## Apigenin 6,8-di-C-arabinoside

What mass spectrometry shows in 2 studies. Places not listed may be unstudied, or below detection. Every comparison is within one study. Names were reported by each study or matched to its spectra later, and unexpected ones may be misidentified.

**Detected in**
• seed (Oryza sativa) — 1 study

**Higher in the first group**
• leaves of Ficus deltoidea plants; var. trengganuensis vs var. deltoidea, both from Kuala Terengganu: 70-fold (n=6)
• leaves of Ficus deltoidea plants; divergent bilobata accession vs typical var. bilobata, both from Kuala Terengganu: 850-fold (n=6)
• leaves of Ficus deltoidea plants; var. trengganuensis vs var. deltoidea, both from Batu Pahat: 210-fold (n=5)
• developing grains of Oryza sativa indica cv. 9311; 14 vs 7 days after flowering, cv. 9311: 4.3-fold (n=4)
• developing grains of Oryza sativa indica cv. Qingfengai; 14 vs 7 days after flowering, cv. Qingfengai: 5.6-fold (n=4)

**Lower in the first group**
• leaves of Ficus deltoidea plants; var. angustifolia vs var. deltoidea, both from Kuala Terengganu: 18-fold (n=4)
• leaves of Ficus deltoidea plants; var. bilobata vs var. deltoidea, both from Kuala Terengganu: 14-fold (n=6)
• developing grains of Oryza sativa japonica cv. Nipponbare vs developing grains of Oryza sativa indica cv. 9311; japonica cv. Nipponbare vs indica cv. 9311, both at 14 days after flowering: 26-fold (n=4)